# 6''-Malonylgenistin

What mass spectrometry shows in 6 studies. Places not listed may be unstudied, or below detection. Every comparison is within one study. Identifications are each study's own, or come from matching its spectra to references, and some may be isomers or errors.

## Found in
• jejunal contents (Gallus gallus); 1 study
• leaf (Glycine max); 1 study
• feces (Mus musculus); 1 study
• colon contents (Mus musculus); 1 study
• jejunal contents (Sus scrofa); 1 study
• rhizosphere soil (microbial community with Glycine max); 1 study

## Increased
• leaves of 1-month-old soybean (Glycine max cv. Daewon) plants | ethylene via ethephon (72 h) vs water control | 5.4-fold (n=4)